Glycitein

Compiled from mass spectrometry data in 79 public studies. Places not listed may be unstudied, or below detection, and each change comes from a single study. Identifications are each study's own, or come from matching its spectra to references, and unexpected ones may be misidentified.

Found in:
- feces (Mus musculus) — 23 studies
- cecal contents (Mus musculus) — 9 studies
- feces (Homo sapiens) — 8 studies
- colon contents (Mus musculus) — 8 studies
- intestinal contents (Mus musculus) — 4 studies
- blood serum (Mus musculus) — 3 studies
- colon (Mus musculus) — 3 studies
- cecal contents (Rattus norvegicus) — 3 studies
- cecal contents (Gallus gallus) — 2 studies
- jejunal contents (Anas platyrhynchos) — 1 study
- rumen fluid (Bos taurus) — 1 study
- feces (Felis catus) — 1 study
- ileal contents (Gallus gallus) — 1 study
- duodenal contents (Mus musculus) — 1 study
- jejunal contents (Mus musculus) — 1 study
- ileal contents (Mus musculus) — 1 study
- feces (Mus musculus with Chlamydia muridarum) — 1 study
- blood plasma (Mus musculus) — 1 study
- colonic contents (Mus musculus) — 1 study
- gut contents (Mus musculus) — 1 study
- liver (Mus musculus) — 1 study
- rumen fluid (Ovis aries) — 1 study
- feces (Rattus norvegicus) — 1 study
- intestinal contents (Rattus norvegicus) — 1 study
- urine (Rattus norvegicus) — 1 study
- feces (Sus scrofa) — 1 study
- blood serum (Sus scrofa) — 1 study
- jejunal contents (Sus scrofa) — 1 study
- stinky tofu brine (microbial community with Glycine max) — 1 study

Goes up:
- feces of mice | cefoperazone in drinking water vs clean water | 3.2x (n=5)
- feces of female C57BL/6J mice | oral live C. muridarum vs SPG control, day 7 | 2.1x (n=6)
- feces of female C57BL/6J mice | live vs heat-inactivated oral C. muridarum, day 7 | 2.7x (n=6)
- feces of mice | gefitinib plus LGG vs gefitinib alone, NSCLC model | 4.9x (n=3)
- feces of mice | antibiotic treatment vs none, both PRV-infected (2 dpi) | 13x (n=4)
- feces of mice | fecal microbiota transplantation vs none after antibiotics, both PRV-infected (2 dpi) | 2.9x (n=4)
- feces of female C57BL/6 mice | Yulin Tong Bu formula vs no treatment, both in PCOS model mice | 79x (n=6)
- jejunal contents of 21-day-old Bamei suckling piglets | early supplementary milk replacer vs sow's milk only | 3.8x (n=17)
- rumen fluid of male Hu lambs | L. salivarius KS1018 1.5 × 10^9 CFU/day (56 days) vs no probiotic | 11x (n=7)

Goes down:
- feces of mice | gefitinib vs untreated, NSCLC model | 2.6x (n=3)
- feces of female C57BL/6 mice | PCOS model (high-fat diet + DHEA) vs normal chow + vehicle | 50x (n=6)
- Changsha stinky tofu fermentation brine | 15 days vs 0 days of fermentation | 2.4x (n=6)
- Changsha stinky tofu fermentation brine | 60 days vs 0 days of fermentation | 1.9x (n=6)